== TG 18:2_34:0 ==

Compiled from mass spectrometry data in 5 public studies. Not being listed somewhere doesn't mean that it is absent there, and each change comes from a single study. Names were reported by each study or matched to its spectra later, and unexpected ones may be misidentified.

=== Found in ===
* N/TERT-1 cells (Homo sapiens) [1 study]
* blood serum (Homo sapiens) [1 study]
* blood plasma (Homo sapiens) [1 study]
* breast cancer cell lines (Homo sapiens) [1 study]
* EO771 cells (Mus musculus) [1 study]

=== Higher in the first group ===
* acute COVID-19 (at hospital admission) vs healthy controls — EDTA blood plasma of adults — 1.6x (n=28)
* 6 months after COVID-19 hospitalization vs healthy controls — EDTA blood plasma of adults — 1.5x (n=28)